Metabolites in mucus over ileal Peyer's patches of the Bactrian camel

Peyer's patches are aggregates of lymphoid follicles in the gut wall that sample antigens from the lumen and launch mucosal immune responses. In Bactrian camels they occur along the whole small intestine, not only the ileum. Here, after residual food was rinsed away, mucus was swabbed from the surface of ileal patches of healthy camels and profiled by untargeted hydrophilic-interaction LC-MS in positive ion mode.

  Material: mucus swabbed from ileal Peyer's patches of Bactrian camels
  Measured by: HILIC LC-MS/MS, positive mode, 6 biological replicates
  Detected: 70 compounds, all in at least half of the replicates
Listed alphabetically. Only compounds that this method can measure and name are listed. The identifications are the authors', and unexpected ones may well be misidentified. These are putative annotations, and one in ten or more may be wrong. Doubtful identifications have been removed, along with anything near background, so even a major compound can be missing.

  1-Methylhistamine
  1-Methylhypoxanthine
  2-Methylbutyrylcarnitine
  5'-Methylthioadenosine
  5-Hydroxylysine
  7-Methylguanine
  Adenosine
  ADMA
  ADP
  Ala-Gly
  Ala-Leu
  Ala-Pro
  AMP
  Arginine
  Aspartic acid
  Betaine
  CAR 14:0
  CAR 14:1
  CAR 16:1
  CAR 2:0
  CAR 4:0
  CAR 6:0
  CAR 8:0
  Carnitine
  Choline
  Citrulline
  Creatine
  Cystathionine
  Cystine
  Cytosine
  Deoxyadenosine
  Deoxycarnitine
  Deoxycytidine
  Deoxyinosine
  gamma-Glu-Leu
  Glucosamine
  Glycerophosphocholine
  Glycine
  GMP
  Histamine
  Histidine
  Leucine
  LPC 20:3
  LPC 22:5
  LPE 18:1
  LPE 20:4
  Lysine
  Methionine sulfoxide
  N-Acetylneuraminic acid
  N-Acetylputrescine
  N6-Acetyllysine
  Nicotinamide
  Ornithine
  PC 18:0_22:6
  Phenylalanine
  Pro-Hyp
  Proline
  Pyroglutamic acid
  Serine
  SM 18:1;O2/14:0
  SM 18:1;O2/16:0
  SM 18:1;O2/18:0
  Sphinganine
  Sphingosine
  Thiamine
  Thymine
  Trimethylamine N-oxide
  Tryptophan
  Uridine
  Xanthine

The detected compounds include free amino acids, short- and long-chain acylcarnitines, nucleosides and nucleotides, and choline-containing lipids such as lysophosphatidylcholines and sphingomyelins. N-acetylneuraminic acid, a sialic acid that caps mucin glycans, fits the mucus origin. Swabbed mucus also carries luminal digesta and microbial products, so not every compound comes from host tissue.